Title: N-Formylphenylalanine

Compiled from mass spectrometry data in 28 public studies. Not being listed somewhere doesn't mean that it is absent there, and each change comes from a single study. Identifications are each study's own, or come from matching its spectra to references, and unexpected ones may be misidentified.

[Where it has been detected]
blood plasma (Homo sapiens); 10 studies
blood serum (Homo sapiens); 5 studies
blood serum (Mus musculus); 4 studies
feces (Homo sapiens); 2 studies
cecal contents (Mus musculus); 2 studies
whole body (Drosophila melanogaster); 1 study
skin (Homo sapiens); 1 study
blood plasma (Mus musculus); 1 study
liver (Mus musculus); 1 study
placenta (Mus musculus); 1 study
heart (Mus musculus); 1 study
feces (Mus musculus); 1 study
cecal content (Rattus norvegicus); 1 study
blood serum (Rattus norvegicus); 1 study
supragingival dental plaque (microbial community with Homo sapiens); 1 study

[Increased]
bodies (thorax and abdomen) of adult male Drosophila melanogaster (w1118CS); refed with glucose (1 h) vs fasted, on control diet: 4.7× (n=5)

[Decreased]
feces of female C57BL/6J mice; antibiotic treatment vs untreated: 1.6× (n=8)
bodies (thorax and abdomen) of adult male Drosophila melanogaster (w1118CS); high sugar diet (7 days) vs control diet, both refed with glucose: 2.9× (n=5)